PC 36:7

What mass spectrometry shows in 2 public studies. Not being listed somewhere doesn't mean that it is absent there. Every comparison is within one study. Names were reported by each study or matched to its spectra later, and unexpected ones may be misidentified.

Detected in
- young adult (Caenorhabditis elegans)	1 study
- ovary (Mytilus edulis)	1 study
- testis (Mytilus edulis)	1 study